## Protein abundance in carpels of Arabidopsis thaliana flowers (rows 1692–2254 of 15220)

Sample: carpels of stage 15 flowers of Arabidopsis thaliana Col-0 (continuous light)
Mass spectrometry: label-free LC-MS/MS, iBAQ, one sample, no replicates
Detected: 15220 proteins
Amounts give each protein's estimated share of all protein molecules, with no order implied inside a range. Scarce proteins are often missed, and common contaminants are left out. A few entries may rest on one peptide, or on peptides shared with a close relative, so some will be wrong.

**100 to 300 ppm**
ABCI6 (ABC transporter I family member 6, chloroplastic)
ACBP4 (Acyl-CoA-binding domain-containing protein 4)
AHL11 (AT-hook motif nuclear-localized protein 11)
AHL3 (AT-hook motif nuclear-localized protein 3)
AIG2LB (AIG2-like protein B)
ALPHAC-AD (AP-2 complex subunit alpha-2)
ANN1 (Annexin D1)
APP1 (Aminopeptidase P1)
ASN2 (Asparagine synthetase [glutamine-hydrolyzing] 2)
At1g04850 (UBA domain-containing protein)
At1g12380 (DUF7963 domain-containing protein)
At1g19130 (RmlC-like jelly roll fold protein)
At1g22410 (Phospho-2-dehydro-3-deoxyheptonate aldolase)
At1g52600 (Signal peptidase complex catalytic subunit SEC11)
At1g55160 (WAS/WASL-interacting family protein)
At1g64650 (Molybdate-anion transporter)
At1g67680 (Signal recognition particle subunit SRP72)
At2g16940 (At2g16940)
AT2G18740
At2g22400 (Uncharacterized protein At2g22400)
At2g25280 (Protein MEMO1)
At2g28680 (Cupin type-1 domain-containing protein)
At2g31490 (At2g31490)
At2g44050 (6,7-dimethyl-8-ribityllumazine synthase, chloroplastic)
At3g02900 (Low-density receptor-like protein)
AT3G07720
At3g08740 (Elongation factor P (EF-P) family protein)
At3g18580 ((thale cress) hypothetical protein)
At3g25150 (AT3g25150/MJL12_9)
AT3G52230
At3g53970 (Probable proteasome inhibitor)
At3g62310 (Probable pre-mRNA-splicing factor ATP-dependent RNA helicase DEAH2)
At4g13360 (3-hydroxyisobutyryl-CoA hydrolase-like protein 3, mitochondrial)
At4g24780 (Probable pectate lyase 18)
AT4G29520
At5g02740 (Uncharacterized protein At5g02740)
At5g14590 (Isocitrate dehydrogenase [NADP], chloroplastic/mitochondrial)
AT5G15140
At5g43830 (DUF3700 domain-containing protein)
At5g53620 (DUF7725 domain-containing protein)
At5g54750 (Trafficking protein particle complex subunit)
At5g66720 (Probable protein phosphatase 2C 80)
B''GAMMA (Probable serine/threonine protein phosphatase 2A regulatory subunit B''gamma)
BAG4 (BAG family molecular chaperone regulator 4)
BPA1 (Binding partner of ACD11 1)
CAND1 (Cullin-associated NEDD8-dissociated protein 1)
CATHB2 (Cathepsin B-like protease 2)
CATHB3 (Cathepsin B-like protease 3)
CDA1 (Cytidine deaminase 1)
CGS1 (Cystathionine gamma-synthase 1, chloroplastic)
CKA4 (Casein kinase II subunit alpha-4, chloroplastic)
CKS2 (Cyclin-dependent kinases regulatory subunit 2)
CORI3 (Cystine lyase CORI3)
CSY2 (Citrate synthase 2, peroxisomal)
CURT1A (Protein CURVATURE THYLAKOID 1A, chloroplastic)
CYP51G1 (Sterol 14-demethylase)
DWF5 (7-dehydrocholesterol reductase)
FAB2 (Stearoyl-[acyl-carrier-protein] 9-desaturase 7, chloroplastic)
FBA4 (Fructose-bisphosphate aldolase 4, cytosolic)
GEP (Probable glutamyl endopeptidase, chloroplastic)
GLDP2 (Glycine dehydrogenase (decarboxylating) 2, mitochondrial)
GSTU13 (Glutathione S-transferase U13)
HCF136 (Photosystem II stability/assembly factor HCF136, chloroplastic)
HISN4 (Imidazole glycerol phosphate synthase hisHF, chloroplastic)
IMDH3 (3-isopropylmalate dehydrogenase 3, chloroplastic)
KPNB1 (Importin subunit beta-1)
LACS2 (Long chain acyl-CoA synthetase 2)
MAP1B (Methionine aminopeptidase 1B, chloroplastic)
MAP70.1 (Microtubule-associated protein 70-1)
MFP1 (MAR-binding filament-like protein 1)
MSR1 (Protein MANNAN SYNTHESIS-RELATED 1)
MT-CYB (Cytochrome b)
NCL (Sodium/calcium exchanger NCL)
NHL3 (NDR1/HIN1-like protein 3)
OOP (Organellar oligopeptidase A, chloroplastic/mitochondrial)
OXP1 (5-oxoprolinase 1)
P5CSB (Delta-1-pyrroline-5-carboxylate synthase B)
PAPP5 (Serine/threonine-protein phosphatase 5)
PATL3 (Patellin-3)
PDIL1-6 (Protein disulfide isomerase-like 1-6)
PER17 (Peroxidase 17)
PGM (Phosphoglycerate mutase-like protein)
PIP2-2 (Aquaporin PIP2-2)
PPL1 (PsbP-like protein 1, chloroplastic)
PPOX2 (Protoporphyrinogen oxidase 2, chloroplastic/mitochondrial)
PPT1 (Phosphoenolpyruvate/phosphate translocator 1, chloroplastic)
PRA1B4 (PRA1 family protein B4)
PRMT11 (Protein arginine N-methyltransferase 1.1)
PUR5 (Phosphoribosylformylglycinamidine cyclo-ligase, chloroplastic)
RAPTOR1 (Regulatory-associated protein of TOR 1)
RBCS-1B (Ribulose bisphosphate carboxylase small subunit 1B, chloroplastic)
RBG4 (Glycine-rich RNA-binding protein 4, mitochondrial)
RBP47B' (Polyadenylate-binding protein RBP47B')
RCCR (Red chlorophyll catabolite reductase, chloroplastic)
RH6 (DEAD-box ATP-dependent RNA helicase 6)
RPS19 (Small ribosomal subunit protein uS19m)
RPS9C (Small ribosomal subunit protein uS4y)
RRF (Ribosome-recycling factor, chloroplastic)
SAR1B (Small COPII coat GTPase SAR1B)
SE (Serrate RNA effector molecule)
SKP1B (SKP1-like protein 1B)
SOT16 (Cytosolic sulfotransferase 16)
SPH5 (S-protein homolog 5)
SPT16 (FACT complex subunit SPT16)
SRP-54C (Signal recognition particle subunit SRP54 3)
STT3B (Dolichyl-diphosphooligosaccharide--protein glycosyltransferase subunit STT3B)
TL29 (Thylakoid lumenal 29 kDa protein, chloroplastic)
U2AF65B (Splicing factor U2af large subunit B)
UBA2A (UBP1-associated protein 2A)
UBA2C (UBP1-associated protein 2C)
UXS1 (UDP-glucuronic acid decarboxylase 1)
VHA-F (V-type proton ATPase subunit F)
VLN2 (Villin-2)
WSD1 (Wax ester synthase/diacylglycerol acyltransferase 1)

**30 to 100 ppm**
AAE3 (Oxalate--CoA ligase)
ABCB19 (ABC transporter B family member 19)
ABCF3 (ABC transporter F family member 3)
ABCF4 (ABC transporter F family member 4)
ACA7 (Putative calcium-transporting ATPase 7, plasma membrane-type)
ACP4 (Acyl carrier protein 4, chloroplastic)
ACR11 (ACT domain-containing protein ACR11)
ACS (Acetyl-coenzyme A synthetase, chloroplastic/glyoxysomal)
ACX3 (Acyl-coenzyme A oxidase 3, peroxisomal)
AHASS1 (Acetolactate synthase small subunit 1, chloroplastic)
AHASS2 (Acetolactate synthase small subunit 2, chloroplastic)
AHL10 (AT-hook motif nuclear-localized protein 10)
AHL13 (AT-hook motif nuclear-localized protein 13)
AIG2B (Protein AIG2 B)
AKHSDH1 (Bifunctional aspartokinase/homoserine dehydrogenase 1, chloroplastic)
ALY3 (THO complex subunit 4C)
AMI1 (Amidase 1)
AMY3 (Alpha-amylase 3, chloroplastic)
AOC3 (Allene oxide cyclase 3, chloroplastic)
AP2M (AP-2 complex subunit mu)
AP4M (AP-4 complex subunit mu)
APL2 (Glucose-1-phosphate adenylyltransferase large subunit 2, chloroplastic)
ARA1 (L-arabinokinase)
ARAC6 (Rac-like GTP-binding protein ARAC6)
ARF8 (Auxin response factor 8)
ARP2 (Large ribosomal subunit protein uL3y)
ASB2 (Anthranilate synthase beta subunit 2, chloroplastic)
ASNAP2 (Alpha-soluble NSF attachment protein 2)
At1g01800 (NAD(P)-binding Rossmann-fold superfamily protein)
At1g02190 (Protein CER1-like 1)
At1g05350 (Ubiquitin-like modifier-activating enzyme 5)
At1g06960 (U2 small nuclear ribonucleoprotein B'' 2)
At1g09150 ((thale cress) hypothetical protein)
At1g14010 (Transmembrane emp24 domain-containing protein p24delta7)
AT1G15140
At1g17030 (Uncharacterized protein At1g17030/F20D23_27)
At1g21900 (Transmembrane emp24 domain-containing protein p24delta5)
At1g22200 (Endoplasmic reticulum vesicle transporter protein)
At1g26460 (Pentatricopeptide repeat-containing protein At1g26460, mitochondrial)
At1g27350 (At1g27330)
At1g29040 (50S ribosomal protein L34)
At1g29980 (Uncharacterized protein T1P2.9)
At1g31730 (AP-4 complex subunit epsilon)
At1g31850 (Probable methyltransferase PMT20)
At1g45221 ((thale cress) hypothetical protein)
At1g47278 (IMS import disulfide relay-system CHCH-CHCH-like Cx9C domain-containing protein)
At1g48750 ((thale cress) hypothetical protein)
At1g49740 ((thale cress) hypothetical protein)
At1g50380 (Prolyl endopeptidase)
At1g51160 (Trafficking protein particle complex subunit)
At1g52670 ((thale cress) hypothetical protein)
At1g54780 (UPF0603 protein At1g54780, chloroplastic)
At1g55630 (Pentatricopeptide repeat-containing protein At1g55630)
At1g55890 (Small ribosomal subunit protein mS78 (rPPR3a))
At1g56100 (Plant invertase/pectin methylesterase inhibitor superfamily protein)
At1g56700 (Peptidase C15, pyroglutamyl peptidase I-like protein)
At1g60070 (AP-1 complex subunit gamma-2)
At1g65010 (Putative WEB family protein At1g65010, chloroplastic)
At1g66680 (AR401)
At1g67280 (Probable lactoylglutathione lyase, chloroplastic)
At1g71500 (Uncharacterized protein At1g71500)
At1g72230 ((thale cress) hypothetical protein)
At1g72880 (AT1G72880 protein)
At1g73180 (Eukaryotic translation initiation factor 2A)
At1g74260 (Probable phosphoribosylformylglycinamidine synthase, chloroplastic/mitochondrial)
AT1G74910
At1g75040 (Pathogenesis-related protein 5)
At1g76140 (Prolyl endopeptidase)
At1g76810 (Translation initiation factor IF-2 like protein)
At1g78490 (CYP708A3)
At2g02050 (NADH dehydrogenase [ubiquinone] 1 beta subcomplex subunit 7)
AT2G04280
At2g16930 (50S ribosomal protein L27)
At2g18770 (Signal recognition particle receptor subunit beta)
At2g20280 (Zinc finger CCCH domain-containing protein 21)
At2g20930 (AT2G20930 protein)
At2g21530 (At2g21530)
At2g24440 ((thale cress) hypothetical protein)
AT2G32090
At2g35820 (Uncharacterized protein At2g35820)
At2g38770 (Uncharacterized protein At2g38770)
At2g39080 (Uncharacterized protein At2g39080)
At2g42710 (Uncharacterized protein At2g42710)
At2g44920 (Thylakoid lumenal 15 kDa protein 1, chloroplastic)
At2g46140 (Desiccation-related protein At2g46140)
At2g47970 (NPL4-like protein 2)
At3g01130 (ATP synthase E chain)
At3g01980 (NAD(P)-binding Rossmann-fold superfamily protein)
At3g02730 (Thioredoxin F1, chloroplastic)
At3g03070 (NADH dehydrogenase [ubiquinone] iron-sulfur protein 6, mitochondrial)
At3g03270 ((thale cress) hypothetical protein)
At3g03590 (DM2 domain-containing protein)
At3g03980 (NADPH-dependent aldehyde reductase-like protein, chloroplastic)
At3g04600 (Tryptophan--tRNA ligase, cytoplasmic)
At3g05230 (Signal peptidase complex subunit 3A)
At3g07090 (AT3G07090 protein)
At3g08943 (ARM repeat superfamily protein)
AT3G11990
At3g15020 (Malate dehydrogenase 2, mitochondrial)
At3g21140 (Pyridoxamine 5'-phosphate oxidase family protein)
At3g21600 (Senescence/dehydration-associated protein-like protein)
At3g22520 (DUF7081 domain-containing protein)
At3g22850 ((thale cress) hypothetical protein)
At3g23325 (Uncharacterized protein At3g23325)
At3g23620 (Ribosome production factor 2 homolog)
At3g25290 (Cytochrome b561 and DOMON domain-containing protein At3g25290)
At3g26460 (Major latex protein-like)
At3g28840 (DUF1216 domain-containing protein)
At3g50280 (Uncharacterized acetyltransferase At3g50280)
At3g51050 (FG-GAP repeat-containing protein)
At3g52990 (Pyruvate kinase)
At3g53650 (Histone H2B.8)
At3g57050 (Cystathionine beta-lyase, chloroplastic)
At3g59840 (Allyl alcohol dehydrogenase-like protein)
At3g60340 (Palmitoyl-protein thioesterase 1)
At3g60450 (Phosphoglycerate mutase family protein)
At3g63540 (Thylakoid lumenal 19 kDa protein, chloroplastic)
At4g00090 (AT4g00090/F6N15_8)
At4g02340 (soluble epoxide hydrolase)
At4g04200 (Signal peptidase complex subunit 2)
At4g09040 (Uncharacterized protein AT4g09040)
At4g10260 (Probable fructokinase-5)
AT4G10750
At4g14930 ((thale cress) hypothetical protein)
At4g15790 (Uncharacterized protein)
AT4G16060
At4g19150 (Ankyrin repeat family protein)
At4g20830 (Berberine bridge enzyme-like 19)
At4g21105 (Cytochrome-c oxidase/ electron carrier)
At4g22360 (SWIB complex BAF60b domain-containing protein)
At4g26870 (Aspartate--tRNA ligase 1, cytoplasmic)
At4g29360 (Glucan endo-1,3-beta-glucosidase 12)
At4g29480 ((thale cress) hypothetical protein)
At4g31790 (Probable diphthine methyl ester synthase)
At4g32605 (AT4G32605 protein)
At4g33400 (Dem-like protein)
At4g37550 (Acetamidase/Formamidase family protein)
AT4G38350
At4g39150 (AT4g39150/T22F8_50)
At5g02570 (Histone H2B.9)
At5g03345 (Membrane magnesium transporter)
At5g03660 (Uncharacterized protein)
AT5G04750
At5g07340 (Calnexin homolog 2)
At5g07520 (Pollen coat oleosin-glycine rich protein)
AT5G08540
AT5G08580
At5g10780 (ER membrane protein complex subunit 4)
At5g11810 (Uncharacterized protein)
At5g12410 (THUMP domain-containing protein)
At5g12950 (Proline-tRNA ligase (DUF1680))
At5g13030 (Selenoprotein O)
At5g16450 (Putative 4-hydroxy-4-methyl-2-oxoglutarate aldolase 2)
AT5G17070
At5g17530 (phosphoglucomutase (alpha-D-glucose-1,6-bisphosphate-dependent))
At5g18420 (CCR4-NOT transcription complex subunit 11)
At5g18800 (NADH dehydrogenase [ubiquinone] 1 alpha subcomplex subunit 8-B)
At5g19370 (Rhodanese-like/PpiC domain-containing protein 12, chloroplastic)
At5g19485 (Translation initiation factor eIF2B subunit gamma)
At5g20060 (Alpha/beta-Hydrolases superfamily protein)
At5g21060 (Homoserine dehydrogenase)
At5g23535 ((thale cress) hypothetical protein)
At5g24710 (Uncharacterized protein At5g24710)
At5g34885 (Inhibitor/lipid-transfer protein/seed storage 2S albumin superfamily protein (DUF784))
At5g37475 (Eukaryotic translation initiation factor 3 subunit J)
At5g38890 (At5g38890)
At5g40080 (Uncharacterized protein)
At5g42895 (ECA1 gametogenesis related family protein)
At5g47190 (Large ribosomal subunit protein bL19cy)
At5g48020 (2-oxoglutarate (2OG) and Fe(II)-dependent oxygenase superfamily protein)
At5g53850 (Probable bifunctional methylthioribulose-1-phosphate dehydratase/enolase-phosphatase E1)
At5g54062 (Egg cell-secreted-like protein)
At5g55530 ((thale cress) hypothetical protein)
At5g57120 (Srp40 C-terminal domain-containing protein)
At5g57330 (glucose-6-phosphate 1-epimerase)
At5g58030 (Trafficking protein particle complex subunit)
At5g58110 (AT5g58110/k21l19_90)
At5g61240 (Cf-5 disease resistance protein-like)
At5g61510 (Probable quinone oxidoreductase)
At5g62210 (Embryo-specific protein 3)
At5g62930 (GDSL esterase/lipase At5g62930)
At5g64270 (Nuclear protein-like)
At5g64460 (Phosphoglycerate mutase-like protein 1)
At5g65750 (2-oxoglutarate dehydrogenase, E1 component)
At5g66420 (AT5g66420/K1F13_7)
ATP4 (ATP synthase protein MI25)
AXR4 (Protein AUXIN RESPONSE 4)
BASS2 (Sodium/pyruvate cotransporter BASS2, chloroplastic)
BCA5 (Beta carbonic anhydrase 5, chloroplastic)
BCAT5 (Branched-chain-amino-acid aminotransferase 5, chloroplastic)
BGLU40 (Beta-glucosidase 40)
BIG5 (Brefeldin A-inhibited guanine nucleotide-exchange protein 5)
BXL6 (Probable beta-D-xylosidase 6)
CAD5 (Cinnamyl alcohol dehydrogenase 5)
CAD7 (Cinnamyl alcohol dehydrogenase 7)
CBC2 (Serine/threonine-protein kinase 52)
CCD1 (Carotenoid 9,10(9',10')-cleavage dioxygenase 1)
CCR1 (Cinnamoyl-CoA reductase 1)
CCR4-1 (Carbon catabolite repressor protein 4 homolog 1)
CCT6A (T-complex protein 1 subunit zeta 1)
CDC5 (Cell division cycle 5-like protein)
CEL2 (Endoglucanase 1)
CHLD (Magnesium-chelatase subunit ChlD, chloroplastic)
CINV1 (Alkaline/neutral invertase CINV1)
CKA2 (Casein kinase II subunit alpha-2)
CLMP1 (Protein CLMP1)
CLPC2 (Chaperone protein ClpC2, chloroplastic)
clpP1 (Chloroplastic ATP-dependent Clp protease proteolytic subunit 1)
CLPP2 (ATP-dependent Clp protease proteolytic subunit 2, mitochondrial)
CLPP6 (ATP-dependent Clp protease proteolytic subunit 6, chloroplastic)
CLPR3 (ATP-dependent Clp protease proteolytic subunit-related protein 3, chloroplastic)
CLPT1 (ATP-dependent Clp protease ATP-binding subunit CLPT1, chloroplastic)
CLSC5 (Probable methyltransferase At1g29790)
CPN60B2 (Chaperonin 60 subunit beta 2, chloroplastic)
CPN60B3 (Chaperonin 60 subunit beta 3, chloroplastic)
CPRD49 (GDSL esterase/lipase CPRD49)
CPSF100 (Cleavage and polyadenylation specificity factor subunit 2)
CPSF73-I (Cleavage and polyadenylation specificity factor subunit 3-I)
CRWN4 (Protein CROWDED NUCLEI 4)
CSN1 (COP9 signalosome complex subunit 1)
CUL1 (Cullin-1)
CYCLASE2 (Cyclase-like protein 2)
CYP21-4 (Peptidyl-prolyl cis-trans isomerase CYP21-4)
CYP71 (Peptidyl-prolyl cis-trans isomerase CYP71)
DEGP2 (Protease Do-like 2, chloroplastic)
DEK2 (DEK domain-containing chromatin-associated protein 2)
DEK4 (DEK domain-containing chromatin-associated protein 4)
DHAR3 (Glutathione S-transferase DHAR3, chloroplastic)
DHQS (3-dehydroquinate synthase, chloroplastic)
DPE1 (4-alpha-glucanotransferase DPE1, chloroplastic/amyloplastic)
DRP3B (Dynamin-related protein 3B)
DRT102 (DNA damage-repair/toleration protein DRT102)
DSK2A (Ubiquitin domain-containing protein DSK2a)
DUT (Deoxyuridine 5'-triphosphate nucleotidohydrolase)
dVPE (Vacuolar-processing enzyme delta-isozyme)
EIF(ISO)4E (Eukaryotic translation initiation factor isoform 4E)
EIF2A (Eukaryotic translation initiation factor 2 subunit alpha)
EIF4B2 (Eukaryotic translation initiation factor 4B2)
emb1129
EMB2731 (ER membrane protein complex subunit 8/9 homolog)
EMB2769
ENH1
ERDJ2A (DnaJ protein ERDJ2A)
EXLA1 (Expansin-like A1)
EXO (Protein EXORDIUM)
FAAH (Fatty acid amide hydrolase)
FACE1 (CAAX prenyl protease 1 homolog)
FAP1 (Fatty-acid-binding protein 1)
FAX3 (Protein FATTY ACID EXPORT 3, chloroplastic)
FFC (Signal recognition particle subunit SRP54, chloroplastic)
FKBP53 (Peptidyl-prolyl cis-trans isomerase FKBP53)
FPS1 (Farnesyl pyrophosphate synthase 1, mitochondrial)
FT (Protein FLOWERING LOCUS T)
FTRC (Ferredoxin-thioredoxin reductase catalytic chain, chloroplastic)
FTSH11 (ATP-dependent zinc metalloprotease FTSH 11, chloroplastic/mitochondrial)
FTSH3 (ATP-dependent zinc metalloprotease FTSH 3, mitochondrial)
FTSZ2-1 (Cell division protein FtsZ homolog 2-1, chloroplastic)
GAPA2 (Glyceraldehyde-3-phosphate dehydrogenase GAPA2, chloroplastic)
GASA7 (Gibberellin-regulated protein 7)
GAUT13 (Probable galacturonosyltransferase 13)
GDPDL3 (Glycerophosphodiester phosphodiesterase GDPDL3)
GEBPL (GLABROUS1 enhancer-binding protein-like)
GER1 (GDP-L-fucose synthase 1)
GET3A (ATPase GET3A)
GLB1 (Nitrogen regulatory protein P-II homolog)
GLO2 (Glycolate oxidase 2)
GLT1 (Glutamate synthase 1 [NADH], chloroplastic)
GLTP1 (Glycolipid transfer protein 1)
GLU2 (Ferredoxin-dependent glutamate synthase 2, chloroplastic)
GLX2-4 (Probable hydroxyacylglutathione hydrolase 2, chloroplastic)
GPP1 ((DL)-glycerol-3-phosphatase 1, mitochondrial)
GRF9 (14-3-3-like protein GF14 mu)
GRH1 (GRR1-like protein 1)
GRI (Protein GRIM REAPER)
GSTF2 (Glutathione S-transferase F2)
GSTU5 (Glutathione S-transferase U5)
GYRA (DNA gyrase subunit A, chloroplastic/mitochondrial)
HDT4 (Histone deacetylase HDT4)
HEXO1 (Beta-hexosaminidase 1)
ICR3 (Interactor of constitutive active ROPs 3)
IDH6 (Isocitrate dehydrogenase [NAD] catalytic subunit 6, mitochondrial)
IMPA6 (Importin subunit alpha-6)
IQD31 (Protein IQ-DOMAIN 31)
ISS1 (Aromatic aminotransferase ISS1)
ISU1 (Iron-sulfur cluster assembly protein 1)
ITPK1 (Inositol-tetrakisphosphate 1-kinase 1)
LACS6 (Long chain acyl-CoA synthetase 6, peroxisomal)
LACS8 (Long chain acyl-CoA synthetase 8)
LFR (Armadillo repeat-containing protein LFR)
LHCB2.2 (Chlorophyll a-b binding protein 2.2, chloroplastic)
LIF2 (Heterogeneous nuclear ribonucleoprotein Q)
LIL3.2 (Light-harvesting complex-like protein 3 isotype 2, chloroplastic)
LON1 (Lon protease homolog 1, mitochondrial)
LTA3 (Dihydrolipoyllysine-residue acetyltransferase component 1 of pyruvate dehydrogenase complex, mitochondrial)
MBF1A (Multiprotein-bridging factor 1a)
MCM2 (DNA replication licensing factor MCM2)
MCM5 (DNA replication licensing factor MCM5)
MEFG2 (Elongation factor G-2, mitochondrial)
MMT1 (Methionine S-methyltransferase)
MORF5 (Multiple organellar RNA editing factor 5, chloroplastic/mitochondrial)
MORF9 (Multiple organellar RNA editing factor 9, chloroplastic)
MPK6 (Mitogen-activated protein kinase 6)
MRSA2 (Peptide methionine sulfoxide reductase A2)
MTX1 (Mitochondrial outer membrane import complex protein METAXIN)
NADP-ME4 (NADP-dependent malic enzyme 4, chloroplastic)
NEET (CDGSH iron-sulfur domain-containing protein NEET)
NOP2A (25S rRNA (cytosine-C(5))-methyltransferase NOP2A)
NRPB2 (DNA-directed RNA polymerase II subunit 2)
NSN1 (Guanine nucleotide-binding protein-like NSN1)
NUP50A (Nuclear pore complex protein NUP50A)
NUP98A (Nuclear pore complex protein NUP98A)
OSCA3.1 (Hyperosmolality-gated Ca2+ permeable channel 3.1)
OVA9 (Glutamine--tRNA ligase, cytoplasmic)
P4H9 (Probable prolyl 4-hydroxylase 9)
P58IPK (DnaJ protein P58IPK homolog)
PAB5 (Polyadenylate-binding protein 5)
PABN3 (Polyadenylate-binding protein 3)
PAE2 (Proteasome subunit alpha type-5-B)
PAE3 (Pectin acetylesterase 3)
PAF2 (Proteasome subunit alpha type-1-B)
PAT (Bifunctional aspartate aminotransferase and glutamate/aspartate-prephenate aminotransferase)
PATL5 (Patellin-5)
PBD1 (Proteasome subunit beta type-2-A)
PCAP1 (Plasma membrane-associated cation-binding protein 1)
PCBER1 (Phenylcoumaran benzylic ether reductase 1)
PCS1 (Glutathione gamma-glutamylcysteinyltransferase 1)
PDC2 (Pyruvate decarboxylase 2)
PDS5A (Sister chromatid cohesion protein PDS5 homolog A)
PER58 (Peroxidase 58)
PES (Pescadillo homolog)
PEX11E (Peroxisomal membrane protein 11E)
PEX22 (Peroxisome biogenesis protein 22)
PFK3 (ATP-dependent 6-phosphofructokinase 3)
PGA3 (Exopolygalacturonase clone GBGE184)
PGL3 (6-phosphogluconolactonase 3, chloroplastic)
PGMP (Phosphoglucomutase, chloroplastic)
PLC2 (Phosphoinositide phospholipase C 2)
PMDH2 (Malate dehydrogenase 2, peroxisomal)
PME44 (Probable pectinesterase/pectinesterase inhibitor 44)
PME5 (Pectinesterase 5)
PMEI12 (Pectinesterase inhibitor 12)
PMK (Phosphomevalonate kinase, peroxisomal)
PPA3 (Soluble inorganic pyrophosphatase 3)
PRMT10 (Protein arginine N-methyltransferase PRMT10)
PRMT13 (Probable histone-arginine methyltransferase 1.3)
PRMT14 (Probable histone-arginine methyltransferase 1.4)
PRXIIC (Peroxiredoxin-2C)
PSB28 (Photosystem II reaction center PSB28 protein, chloroplastic)
PUB1 (Probable ubiquitin conjugation factor E4)
PUMY (Pseudouridine-5'-phosphate glycosidase)
PUR2 (Phosphoribosylamine--glycine ligase, chloroplastic)
PUR7 (Phosphoribosylaminoimidazole-succinocarboxamide synthase, chloroplastic)
PXM16 (Insulin-degrading enzyme-like 1, peroxisomal)
PYD1 (Dihydropyrimidine dehydrogenase (NADP(+)), chloroplastic)
PYD3 (Beta-ureidopropionase)
PYM (Partner of Y14 and mago)
PYR1 (Abscisic acid receptor PYR1)
PYRD (Dihydroorotate dehydrogenase (quinone), mitochondrial)
QCR7-1 (Cytochrome b-c1 complex subunit 7-1, mitochondrial)
RABA2C (Ras-related protein RABA2c)
RABA4A (Ras-related protein RABA4a)
RAD23A (Probable ubiquitin receptor RAD23a)
RAD23B (Ubiquitin receptor RAD23b)
RAD52-1 (DNA repair RAD52-like protein 1, mitochondrial)
RANBP1B (Ran-binding protein 1 homolog b)
RBG6 (Small ribosomal subunit protein mS86)
RER3 (Protein RETICULATA-RELATED 3, chloroplastic)
RH21 (DEAD-box ATP-dependent RNA helicase 21)
RH5 (DEAD-box ATP-dependent RNA helicase 5)
RH53 (DEAD-box ATP-dependent RNA helicase 53, mitochondrial)
RH7 (DEAD-box ATP-dependent RNA helicase 7)
RHD3 (Protein ROOT HAIR DEFECTIVE 3)
RLP51 (Receptor-like protein 51)
RPL13AD (Large ribosomal subunit protein uL13w)
RPL17 (Large ribosomal subunit protein bL17c)
RPL17A (Large ribosomal subunit protein uL22z)
RPL18AC (Large ribosomal subunit protein eL20x)
RPL18AD (Large ribosomal subunit protein eL20w)
RPL21M (Large ribosomal subunit protein bL21m)
rpl22 (Large ribosomal subunit protein uL22c)
RPL26B (Large ribosomal subunit protein uL24y)
RPL35AB (Large ribosomal subunit protein eL33z)
RPL7A (Large ribosomal subunit protein uL30z)
rpoA (DNA-directed RNA polymerase subunit alpha)
RPP0C (Large ribosomal subunit protein uL10x)
RPS11B (Small ribosomal subunit protein uS17y)
RPS15AE (Small ribosomal subunit protein uS8my)
RPS31 (Small ribosomal subunit protein bTHXc)
RPS6A (Small ribosomal subunit protein eS6z)
RRA3 (Arabinosyltransferase RRA3)
SBT5.4 (Subtilisin-like protease SBT5.4)
SCPL25 (Serine carboxypeptidase-like 25)
SCPL29 (Serine carboxypeptidase-like 29)
SCPL42 (Serine carboxypeptidase-like 42)
SCPL47 (Serine carboxypeptidase-like 47)
SDP6 (Glycerol-3-phosphate dehydrogenase SDP6, mitochondrial)
SEC221 (25.3 kDa vesicle transport protein SEC22-1)
SEC23B (Protein transport protein SEC23 B)
SEC24B (Protein transport protein SEC24 B)
SEC61G3 (Protein transport protein Sec61 subunit gamma-3)
SEP1 (Developmental protein SEPALLATA 1)
SFR2 (Galactolipid galactosyltransferase SFR2, chloroplastic)
sks12
SMD3A (Small nuclear ribonucleoprotein SmD3a)
SMU1 (Suppressor of mec-8 and unc-52 protein homolog 1)
SPT6 (Transcription elongation factor SPT6 homolog)
SR34A (Serine/arginine-rich splicing factor SR34A)
SS1 (Starch synthase 1, chloroplastic/amyloplastic)
STIC2 (Nucleoid-associated protein At2g24020, chloroplastic)
STL2P (SEC12-like protein 2)
STR11 (Rhodanese-like domain-containing protein 11, chloroplastic)
SYP132 (Syntaxin-132)
SYP22 (Syntaxin-22)
SYP32 (Syntaxin-32)
SYP71 (Syntaxin-71)
TEB (Protein TEEBE)
TET8 (Tetraspanin-8)
TGG3 (Putative myrosinase 3)
TIF3D1 (Eukaryotic translation initiation factor 3 subunit D)
TIM44-2 (Mitochondrial import inner membrane translocase subunit TIM44-2)
TMK4 (Receptor-like kinase TMK4)
TMN11 (Transmembrane 9 superfamily member 11)
TMN8 (Transmembrane 9 superfamily member 8)
TOC159 (Translocase of chloroplast 159, chloroplastic)
TOL2 (TOM1-like protein 2)
TPR2 (Topless-related protein 2)
TPS7 (Probable alpha,alpha-trehalose-phosphate synthase [UDP-forming] 7)
TRM82
TUBB8 (Tubulin beta-8 chain)
U2AF35B (Splicing factor U2af small subunit B)
UBA2 (Ubiquitin-activating enzyme E1 2)
UBC13 (Ubiquitin-conjugating enzyme E2 13)
UBC14 (Ubiquitin-conjugating enzyme E2 14)
UBC27 (Ubiquitin-conjugating enzyme E2 27)
UBP1B (Oligouridylate-binding protein 1B)
UGLYAH ((S)-ureidoglycine aminohydrolase)
UGT79B3 (UDP-glycosyltransferase 79B3)
UGT88A1 (UDP-glycosyltransferase 88A1)
UPF1 (Regulator of nonsense transcripts 1 homolog)
VAMP711 (Vesicle-associated membrane protein 711)
VAMP713 (Vesicle-associated membrane protein 713)
VCS (Enhancer of mRNA-decapping protein 4)
VEP1 (3-oxo-Delta(4,5)-steroid 5-beta-reductase)
VHA-D (V-type proton ATPase subunit D)
VTC4 (Inositol-phosphate phosphatase)
VTE4 (Tocopherol O-methyltransferase, chloroplastic)
WDL5 (Protein WVD2-like 5)
XPO1 (Protein EXPORTIN 1A)
YKT61 (VAMP-like protein YKT61)